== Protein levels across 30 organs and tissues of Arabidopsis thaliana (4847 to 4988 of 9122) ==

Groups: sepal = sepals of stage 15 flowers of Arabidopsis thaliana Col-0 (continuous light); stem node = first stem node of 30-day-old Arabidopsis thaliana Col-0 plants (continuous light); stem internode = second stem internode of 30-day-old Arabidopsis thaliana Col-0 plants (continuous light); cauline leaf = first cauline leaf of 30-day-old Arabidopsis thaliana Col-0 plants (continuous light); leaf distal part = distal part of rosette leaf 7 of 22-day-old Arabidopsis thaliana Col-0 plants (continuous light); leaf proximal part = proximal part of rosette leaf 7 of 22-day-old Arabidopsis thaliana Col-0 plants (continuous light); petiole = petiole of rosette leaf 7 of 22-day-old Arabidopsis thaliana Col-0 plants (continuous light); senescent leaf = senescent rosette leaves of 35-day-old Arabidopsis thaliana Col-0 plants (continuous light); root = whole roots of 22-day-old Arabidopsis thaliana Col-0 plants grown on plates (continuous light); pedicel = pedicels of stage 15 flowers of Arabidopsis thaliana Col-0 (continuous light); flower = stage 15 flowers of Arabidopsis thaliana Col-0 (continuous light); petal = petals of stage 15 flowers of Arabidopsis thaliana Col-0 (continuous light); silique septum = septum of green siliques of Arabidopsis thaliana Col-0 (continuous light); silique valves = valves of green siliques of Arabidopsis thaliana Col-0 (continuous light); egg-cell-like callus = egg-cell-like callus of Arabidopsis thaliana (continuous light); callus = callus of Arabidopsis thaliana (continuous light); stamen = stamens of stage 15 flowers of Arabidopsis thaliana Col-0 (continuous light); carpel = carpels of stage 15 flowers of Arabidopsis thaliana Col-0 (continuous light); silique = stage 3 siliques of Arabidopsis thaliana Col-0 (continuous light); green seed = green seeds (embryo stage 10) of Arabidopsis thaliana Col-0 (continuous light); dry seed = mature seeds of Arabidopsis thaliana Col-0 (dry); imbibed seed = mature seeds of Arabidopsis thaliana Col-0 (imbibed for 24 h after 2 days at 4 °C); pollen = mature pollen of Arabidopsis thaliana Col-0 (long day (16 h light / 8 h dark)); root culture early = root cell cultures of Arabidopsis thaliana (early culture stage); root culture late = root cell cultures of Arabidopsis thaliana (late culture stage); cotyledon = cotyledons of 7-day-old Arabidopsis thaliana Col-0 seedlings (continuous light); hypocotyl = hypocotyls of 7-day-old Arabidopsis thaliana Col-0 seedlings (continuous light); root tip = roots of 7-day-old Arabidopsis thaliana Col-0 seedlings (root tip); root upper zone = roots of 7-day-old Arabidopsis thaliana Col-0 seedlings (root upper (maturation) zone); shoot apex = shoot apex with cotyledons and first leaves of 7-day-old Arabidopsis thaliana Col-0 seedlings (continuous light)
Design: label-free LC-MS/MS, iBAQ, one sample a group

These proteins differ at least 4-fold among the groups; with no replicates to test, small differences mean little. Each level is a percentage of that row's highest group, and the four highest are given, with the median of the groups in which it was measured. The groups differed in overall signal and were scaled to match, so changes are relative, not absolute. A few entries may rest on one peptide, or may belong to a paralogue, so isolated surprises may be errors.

NAP1-related protein 2 (NRP2) | root culture late (100), root culture early (76), callus (52), root upper zone (51), median of 30 (19)
DNA-directed RNA polymerase subunit beta' (rpoC1) | shoot apex (100), cotyledon (80), leaf distal part (61), leaf proximal part (61), median of 30 (7)
Cryptochrome DASH, chloroplastic/mitochondrial (CRYD) | pollen (100), root tip (25), petal (21), cotyledon (18), median of 30 (6)
Thioredoxin reductase 1, mitochondrial (NTR1) | silique septum (100), cotyledon (94), silique valves (78), leaf proximal part (78), median of 30 (47)
Disease resistance protein, putative (At1g72910) | leaf distal part (100), leaf proximal part (83), petiole (72), cauline leaf (61), median of 26 (4)
L-dopachrome isomerase (At5g57170) | cauline leaf (100), cotyledon (71), sepal (61), shoot apex (53), median of 30 (11)
Heavy metal-associated isoprenylated plant protein 9 (HIPP09) | shoot apex (100), cotyledon (54), stem internode (40), leaf proximal part (33), median of 25 (1)
1-aminocyclopropane-1-carboxylate oxidase homolog 6 (At1g04350) | cotyledon (100), cauline leaf (99), silique valves (93), leaf proximal part (82), median of 30 (10)
DNA-directed RNA polymerase I subunit 1 (NRPA1) | root culture early (100), root culture late (55), callus (48), egg-cell-like callus (33), median of 30 (7)
Protein PLASTID TRANSCRIPTIONALLY ACTIVE 10 (PTAC10) | shoot apex (100), cotyledon (72), leaf distal part (41), pedicel (40), median of 30 (8)
Pseudouridine-5'-phosphate glycosidase (PUMY) | imbibed seed (100), green seed (73), silique septum (72), petal (71), median of 30 (37)
rRNA 2'-O-methyltransferase fibrillarin 2 (FIB2) | root culture early (100), callus (90), root culture late (64), root tip (57), median of 29 (4)
Protein PLASTID MOVEMENT IMPAIRED 1 (PMI1) | cotyledon (100), cauline leaf (79), leaf proximal part (70), leaf distal part (65), median of 30 (9)
GDSL esterase/lipase At5g45960 (At5g45960) | petal (100), sepal (35), stamen (33), flower (27), median of 29 (2)
Prolyl 4-hydroxylase 1 (P4H1) | green seed (100), silique septum (74), silique valves (63), root tip (44), median of 30 (25)
Equilibrative nucleotide transporter 1 (ENT1) | root (100), silique septum (50), leaf distal part (49), leaf proximal part (45), median of 30 (24)
Protochlorophyllide-dependent translocon component 52, chloroplastic (PTC52) | cotyledon (100), cauline leaf (98), leaf proximal part (89), silique valves (81), median of 30 (32)
RNA-binding (RRM/RBD/RNP motifs) family protein (At1g20880) | silique septum (100), silique valves (62), stem internode (60), stem node (53), median of 30 (27)
Putative defensin-like protein 234 (SCRL14) | green seed (100), silique (11), imbibed seed (9), stem node (5), median of 14 (2)
UDP-glycosyltransferase 76E9 (UGT76E9) | stem internode (100), stem node (58), root upper zone (26), root (24), median of 30 (2)
Aspartokinase 2, chloroplastic (AK2) | root culture early (100), cotyledon (98), leaf distal part (84), leaf proximal part (84), median of 29 (14)
tRNA (adenine(58)-N(1))-methyltransferase (At5g14600) | root culture early (100), root culture late (41), root tip (28), root upper zone (25), median of 29 (8)
Probable ADP-ribosylation factor GTPase-activating protein AGD6 (AGD6) | pollen (100), stamen (40), petal (30), leaf proximal part (26), median of 30 (16)
Putative beta-1,3-glucanase, C terminal (At2g43670) | green seed (100), imbibed seed (29), root upper zone (14), root (8), median of 20 (2)
UDP-N-acetylmuramoyl-L-alanyl-D-glutamate--2,6-diaminopimelate ligase MurE homolog, chloroplastic (MURE) | shoot apex (100), cotyledon (69), leaf distal part (54), root culture early (32), median of 30 (11)
Uncharacterized protein At3g48980 (At3g48980) | pollen (100), green seed (38), stamen (21), dry seed (11), median of 30 (<1)
Protein TIC 214 (TIC214) | cotyledon (100), shoot apex (100), cauline leaf (97), leaf proximal part (83), median of 30 (32)
Regulator of nonsense transcripts 1 homolog (UPF1) | egg-cell-like callus (100), pollen (86), callus (60), root culture early (52), median of 30 (41)
Uncharacterized protein At2g32170 (At2g32170) | leaf distal part (100), petiole (100), root culture early (60), flower (36), median of 30 (17)
CAAX prenyl protease 1 homolog (FACE1) | root culture early (100), root tip (76), root (63), root culture late (59), median of 30 (30)
Serine carboxypeptidase-like 21 (SCPL21) | pollen (100), stamen (15), silique (7), imbibed seed (6), median of 20 (1)
Large ribosomal subunit protein bL9c (At5g53070) | root tip (100), root culture early (93), root culture late (60), root upper zone (60), median of 30 (22)
Serine/arginine-rich splicing factor SC35 (SC35) | callus (100), root culture late (91), root culture early (86), egg-cell-like callus (84), median of 30 (43)
Syntaxin-121 (SYP121) | cauline leaf (100), leaf proximal part (97), egg-cell-like callus (86), leaf distal part (82), median of 30 (30)
PLASMODESMATA CALLOSE-BINDING PROTEIN 3 (PDCB3) | carpel (100), silique (93), stem node (80), stem internode (69), median of 28 (36)
Uncharacterized protein (At2g21385) | leaf distal part (100), leaf proximal part (74), pedicel (72), cotyledon (71), median of 30 (19)
At5g38020 (At5g38020) | root (100), root upper zone (74), hypocotyl (19), root tip (14), median of 28 (<1)
Glucan endo-1,3-beta-glucosidase 6 (At5g58090) | silique valves (100), silique septum (99), dry seed (98), stem internode (87), median of 30 (48)
Restriction endonuclease, type II-like superfamily protein (At1g67660) | petal (100), cotyledon (5), shoot apex (4), pollen (2), median of 28 (<1)
Protein SLOW WALKER 1 (SWA1) | root culture early (100), root culture late (39), callus (36), root tip (28), median of 30 (5)
Auxin-binding protein 1 (ERABP1) | stem internode (100), stem node (74), green seed (69), senescent leaf (63), median of 30 (29)
Alpha/beta hydrolase family protein (At1g73750) | silique valves (100), senescent leaf (23), silique septum (22), cauline leaf (19), median of 25 (2)
DNA replication licensing factor MCM5 (MCM5) | root culture early (100), egg-cell-like callus (91), carpel (55), root culture late (53), median of 30 (6)
Non-canonical heme oxygenase HOZ, chloroplastic (HOZ) | cotyledon (100), cauline leaf (86), silique valves (82), leaf distal part (81), median of 30 (28)
Nuclear/nucleolar GTPase 2 (NUG2) | root culture early (100), root upper zone (35), root tip (32), root culture late (29), median of 29 (4)
At5g24260 (At5g24260) | sepal (100), root culture early (62), pollen (54), silique valves (43), median of 30 (25)
Lycopene epsilon cyclase, chloroplastic (LUT2) | cotyledon (100), shoot apex (73), leaf distal part (56), leaf proximal part (52), median of 29 (11)
Protein trichome birefringence-like 41 (TBL41) | silique septum (100), silique valves (43), green seed (35), silique (22), median of 28 (5)
Glycolate oxidase 3 (GLO5) | root upper zone (100), root (98), root culture late (68), senescent leaf (58), median of 30 (9)
(thale cress) hypothetical protein (At3g07640) | egg-cell-like callus (100), root culture early (95), pollen (75), senescent leaf (55), median of 30 (32)
Anthranilate synthase alpha subunit 2, chloroplastic (ASA2) | root culture late (100), cotyledon (74), root culture early (73), egg-cell-like callus (64), median of 30 (38)
(thale cress) hypothetical protein (At1g21000) | dry seed (100), imbibed seed (48), senescent leaf (20), petal (13), median of 27 (2)
Cell division related protein-like (At5g06110) | root culture early (100), egg-cell-like callus (91), root tip (75), leaf distal part (66), median of 30 (24)
Protein EDS1 (EDS1) | cotyledon (100), callus (94), leaf proximal part (60), cauline leaf (55), median of 30 (14)
Ras-related protein RABG3e (RABG3E) | senescent leaf (100), silique valves (72), sepal (70), leaf proximal part (69), median of 30 (34)
Phosphoenolpyruvate carboxylase family protein (At2g43180) | senescent leaf (100), silique valves (90), dry seed (80), cotyledon (59), median of 30 (15)
AIG2-like protein C (AIG2LC) | pollen (100), sepal (40), leaf distal part (36), leaf proximal part (28), median of 30 (15)
Serine/threonine protein phosphatase 2A 57 kDa regulatory subunit B' epsilon isoform (B'EPSILON) | pollen (100), stamen (15), root (4), root upper zone (3), median of 24 (1)
Calcium-dependent protein kinase 5 (CPK5) | pollen (100), callus (73), root (73), egg-cell-like callus (72), median of 30 (41)
Diacylglycerol kinase 3 (DGK3) | silique valves (100), silique septum (66), petal (58), stamen (54), median of 30 (24)
signal peptidase I (At3g15710) | pollen (100), stamen (49), root culture early (42), root tip (29), median of 30 (12)
Small ribosomal subunit protein eS17x (RPS17C) | pollen (100), root culture late (45), egg-cell-like callus (38), stamen (37), median of 30 (13)
Nuclear transcription factor Y subunit B-1 (NFYB1) | dry seed (100), pollen (49), green seed (35), imbibed seed (32), median of 25 (6)
Uncharacterized protein At3g15430 (At3g15430) | sepal (100), egg-cell-like callus (2), root tip (2), root upper zone (1), median of 27 (<1)
X8 domain-containing protein (At5g63250) | green seed (100), dry seed (26), imbibed seed (13), silique septum (5), median of 16 (2)
Cytochrome b5 isoform A (CB5-A) | root tip (100), root culture late (99), senescent leaf (98), cauline leaf (90), median of 30 (51)
AT4g21110/F7J7_50 (At4g21110) | root culture early (100), silique (78), root culture late (67), carpel (67), median of 30 (34)
At5g38890 (At5g38890) | root culture early (100), root culture late (71), root upper zone (71), callus (64), median of 30 (20)
Endo-1,4-beta-xylanase 5 (XYN5) | sepal (100), silique valves (29), silique septum (16), flower (10), median of 29 (<1)
Protein TIC 56, chloroplastic (TIC56) | leaf proximal part (100), shoot apex (96), cauline leaf (88), pedicel (88), median of 30 (35)
DSBA-like thioredoxin domain-containing protein (At5g38900) | senescent leaf (100), root upper zone (41), root (32), stem node (23), median of 26 (4)
KRR1 small subunit processome component (At5g08420) | root culture early (100), root culture late (43), root tip (24), callus (22), median of 29 (5)
GDSL esterase/lipase At4g01130 (At4g01130) | cauline leaf (100), dry seed (80), silique valves (64), imbibed seed (54), median of 28 (23)
Nudix hydrolase 14, chloroplastic (NUDT14) | imbibed seed (100), dry seed (86), silique valves (82), cauline leaf (70), median of 30 (25)
(thale cress) hypothetical protein (At1g29700) | cotyledon (100), cauline leaf (91), leaf proximal part (75), leaf distal part (61), median of 29 (17)
4'-phosphopantetheinyl transferase domain protein (At2g02770) | egg-cell-like callus (100), senescent leaf (8), silique (5), carpel (<1), median of 5 (5)
F7A19.25 protein (At1g14170) | imbibed seed (100), dry seed (82), senescent leaf (51), green seed (50), median of 30 (5)
Receptor protein kinase-like protein At4g34220 (At4g34220) | leaf distal part (100), pollen (49), silique valves (25), flower (16), median of 29 (4)
Probable beta-1,3-galactosyltransferase 12 (B3GALT12) | carpel (100), petal (68), stamen (56), silique septum (34), median of 30 (15)
Protein pleiotropic regulatory locus 1 (PRL1) | callus (100), root culture early (95), egg-cell-like callus (89), root culture late (85), median of 30 (46)
SAE1B-2 | egg-cell-like callus (100), senescent leaf (82), callus (75), root culture late (60), median of 30 (21)
small monomeric GTPase (At3g62560) | silique septum (100), dry seed (95), senescent leaf (88), imbibed seed (67), median of 30 (29)
Nucleolar protein 16 (At1g02870) | root culture early (100), root culture late (84), egg-cell-like callus (37), root tip (33), median of 30 (10)
Plasmodesmata-located protein 5 (PDLP5) | stem node (100), silique valves (50), senescent leaf (46), stem internode (41), median of 30 (5)
Branched-chain-amino-acid aminotransferase 5, chloroplastic (BCAT5) | egg-cell-like callus (100), shoot apex (75), cotyledon (75), green seed (66), median of 30 (45)
HXXXD-type acyl-transferase family protein (At3g50270) | cotyledon (100), shoot apex (51), leaf proximal part (50), leaf distal part (49), median of 25 (11)
AT4G08310 protein (At4g08310) | dry seed (100), root culture late (54), imbibed seed (51), green seed (50), median of 30 (21)
Diphosphomevalonate decarboxylase MVD2, peroxisomal (MVD2) | pollen (100), petal (42), root upper zone (34), stamen (34), median of 30 (18)
rRNA biogenesis protein RRP5 (RRP5) | root culture early (100), root culture late (49), root tip (41), root upper zone (38), median of 30 (7)
MsrB domain-containing protein (At2g17705) | imbibed seed (100), dry seed (59), senescent leaf (42), silique valves (20), median of 24 (3)
Uncharacterized protein At1g05320 (At1g05320) | egg-cell-like callus (100), stem node (39), petal (38), petiole (32), median of 30 (13)
HAD-superfamily hydrolase, subfamily IG, 5'-nucleotidase (At5g48960) | egg-cell-like callus (100), imbibed seed (95), cauline leaf (89), senescent leaf (83), median of 30 (59)
Casparian strip membrane protein 3 (CASP3) | root tip (100), root (47), root upper zone (39), hypocotyl (22), median of 9 (15)
(thale cress) hypothetical protein (At4g10140) | pollen (100), imbibed seed (61), stamen (56), silique septum (49), median of 30 (23)
UDP-glycosyltransferase 76C2 (UGT76C2) | callus (100), egg-cell-like callus (96), root culture late (79), root culture early (51), median of 29 (4)
RAN GTPase-activating protein 2 (RANGAP2) | root culture early (100), egg-cell-like callus (79), root culture late (77), pollen (67), median of 30 (33)
Uncharacterized protein At2g18900 (At2g18900) | root culture early (100), root culture late (38), callus (37), egg-cell-like callus (35), median of 30 (6)
Cellulose synthase A catalytic subunit 1 [UDP-forming] (CESA1) | cotyledon (100), leaf distal part (40), petiole (36), root tip (33), median of 30 (11)
Copper transporter 6 (COPT6) | silique valves (100), cauline leaf (67), leaf proximal part (63), leaf distal part (61), median of 16 (16)
COP1-interacting protein-like protein (At4g00920) | egg-cell-like callus (100), dry seed (2), sepal (<1), carpel (<1), median of 13 (<1)
Patellin-5 (PATL5) | pedicel (100), carpel (57), silique (51), flower (31), median of 30 (9)
Putative cysteine-rich repeat secretory protein 40 (CRRSP40) | pollen (100), stamen (12), petal (3), flower (2), median of 19 (<1)
Uncharacterized protein (At3g24068) | green seed (100), imbibed seed (90), dry seed (37), silique septum (16), median of 9 (1)
Spermidine sinapoyl-CoA acyltransferase (SDT) | dry seed (100), imbibed seed (88), green seed (82), root (<1), median of 20 (<1)
ABC transporter C family member 9 (ABCC9) | silique valves (100), sepal (53), silique septum (53), carpel (43), median of 30 (2)
AT5G64910 | egg-cell-like callus (100), dry seed (25), silique septum (23), imbibed seed (16), median of 29 (5)
Translocon-associated protein subunit alpha (At2g16595) | dry seed (100), imbibed seed (65), callus (18), root culture late (15), median of 22 (5)
AT3G59820 | pollen (100), egg-cell-like callus (74), root culture late (66), root culture early (30), median of 30 (16)
Germin-like protein subfamily 1 member 11 (At5g38940) | root upper zone (100), shoot apex (65), root (53), root tip (23), median of 22 (4)
At1g65030 (At1g65030) | root culture early (100), root culture late (53), callus (51), root tip (34), median of 29 (7)
Expressed protein (At2g36930) | root culture early (100), root tip (27), root culture late (27), carpel (20), median of 25 (3)
AT5G44620 protein (At5g44620) | carpel (100), flower (61), silique (24), petal (14), median of 24 (<1)
Nuclear transcription factor Y subunit A-1 (NFYA1) | pollen (100), imbibed seed (31), dry seed (30), callus (9), median of 30 (3)
NAD(P)-binding Rossmann-fold superfamily protein (At4g23420) | pollen (100), root upper zone (27), root tip (22), root (19), median of 27 (2)
Uncharacterized protein At1g65985 (At1g65985) | silique septum (100), cauline leaf (95), dry seed (94), sepal (88), median of 29 (22)
DEAD-box ATP-dependent RNA helicase 28 (RH28) | root culture early (100), root culture late (51), root tip (31), callus (29), median of 30 (4)
Protein OS-9 homolog (OS9) | pollen (100), green seed (77), stamen (54), root upper zone (44), median of 30 (29)
1-acyl-sn-glycerol-3-phosphate acyltransferase LPAT1, chloroplastic (LPAT1) | leaf proximal part (100), cotyledon (58), silique septum (51), shoot apex (41), median of 30 (19)
Sirohydrochlorin ferrochelatase, chloroplastic (SIRB) | cauline leaf (100), silique valves (66), leaf distal part (63), cotyledon (63), median of 30 (25)
Protein DEFECTIVE IN EXINE FORMATION 1 (DEX1) | imbibed seed (100), dry seed (73), pollen (67), green seed (54), median of 30 (26)
Rubisco methyltransferase family protein (At3g07670) | cotyledon (100), leaf distal part (70), shoot apex (62), leaf proximal part (61), median of 30 (7)
Probable transmembrane GTPase FZO-like, chloroplastic (FZL) | cotyledon (100), leaf proximal part (88), cauline leaf (76), shoot apex (70), median of 30 (16)
Dirigent protein 5 (DIR5) | root culture late (100), silique valves (69), cauline leaf (20), imbibed seed (14), median of 22 (<1)
Biotin synthase, mitochondrial (BIO2) | root tip (100), shoot apex (70), green seed (59), root culture early (44), median of 30 (21)
(thale cress) hypothetical protein (At5g66740) | pollen (100), stamen (16), flower (3), petal (3), median of 13 (<1)
Protein ABSCISIC ACID-INSENSITIVE 5 (ABI5) | imbibed seed (100), dry seed (83), carpel (5), flower (4), median of 24 (<1)
Lycopene beta cyclase, chloroplastic (LCY1) | cotyledon (100), leaf proximal part (82), shoot apex (68), leaf distal part (55), median of 30 (12)
Inactive GDSL esterase/lipase-like protein 25 (MVP1) | root upper zone (100), cotyledon (84), senescent leaf (81), hypocotyl (79), median of 30 (10)
Tudor/PWWP/MBT superfamily protein (At5g10950) | root culture early (100), dry seed (50), root culture late (45), imbibed seed (34), median of 30 (15)
Probable protein phosphatase 2C 12 (At1g47380) | pollen (100), egg-cell-like callus (28), stamen (25), root culture early (19), median of 30 (6)
50S ribosomal protein L27 (At2g16930) | root tip (100), root upper zone (93), root culture early (91), root (58), median of 28 (20)
Flavin mononucleotide hydrolase 1, chloroplatic (FHY1) | cotyledon (100), cauline leaf (57), leaf distal part (44), leaf proximal part (35), median of 30 (6)
Elongation factor Ts, mitochondrial (EFTS) | root tip (100), egg-cell-like callus (97), root culture early (80), root culture late (71), median of 30 (32)
Transcription initiation factor IIB-1 (TFIIB1) | root culture early (100), root culture late (47), root tip (42), egg-cell-like callus (41), median of 30 (21)
External alternative NAD(P)H-ubiquinone oxidoreductase B3, mitochondrial (NDB3) | pollen (100), stamen (51), petal (5), flower (4), median of 28 (<1)
Uric acid degradation bifunctional protein TTL (TTL) | leaf proximal part (100), silique septum (83), leaf distal part (69), imbibed seed (63), median of 30 (28)
Inosine-5'-monophosphate dehydrogenase 1 (IMPDH) | root upper zone (100), root culture early (97), cotyledon (79), green seed (68), median of 30 (22)
Acyl-coenzyme A thioesterase 13 (At3g16175) | pollen (100), stamen (13), leaf distal part (11), leaf proximal part (8), median of 22 (3)
COMPASS-like H3K4 histone methylase component WDR5A (WDR5A) | silique septum (100), egg-cell-like callus (80), petal (49), stamen (45), median of 30 (22)
Protein yippee-like At3g11230 (At3g11230) | shoot apex (100), root upper zone (40), cotyledon (22), root culture early (18), median of 30 (7)
Bifunctional L-3-cyanoalanine synthase/cysteine synthase D1 (CYSD1) | cauline leaf (100), hypocotyl (88), stem internode (83), shoot apex (81), median of 30 (45)
OCRE domain-containing protein (At5g09390) | egg-cell-like callus (100), root culture early (55), callus (45), root culture late (40), median of 30 (17)